## Blood plasma metabolites in rheumatoid arthritis patients responding to TNF inhibitors versus healthy adults (HILIC LC-MS, negative mode)

Fasting plasma from rheumatoid arthritis patients in remission or with low disease activity while on tumour necrosis factor (TNF)-alpha inhibitors was compared with plasma from healthy adults. TNF inhibitors are biologic drugs that neutralize TNF-alpha, a central inflammatory cytokine in the disease. Metabolites were profiled by untargeted HILIC–mass spectrometry in negative ion mode.

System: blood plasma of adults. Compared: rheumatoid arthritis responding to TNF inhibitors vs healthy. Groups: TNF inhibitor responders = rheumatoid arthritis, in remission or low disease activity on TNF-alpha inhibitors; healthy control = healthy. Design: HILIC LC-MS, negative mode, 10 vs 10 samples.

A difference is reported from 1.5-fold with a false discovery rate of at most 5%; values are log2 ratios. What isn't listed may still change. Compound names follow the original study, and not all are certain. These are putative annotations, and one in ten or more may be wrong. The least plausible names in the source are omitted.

Of 48 compounds tested, 2 were higher and 2 lower in “TNF inhibitor responders” than in “healthy control”.

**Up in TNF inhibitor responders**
• Glycerophosphocholine: +1.2, q=0.01
• Homoarginine: +0.8, q=0.03

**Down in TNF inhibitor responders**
• Docosahexaenoic acid: -1.5, q=0.02
• Uridine: -1.2, q=0.0002

Glycerophosphocholine and homoarginine are higher in the treated patients, while docosahexaenoic acid and uridine are lower. Patients with well-controlled disease still differ from healthy controls, so these changes may reflect the disease, the drugs, or both.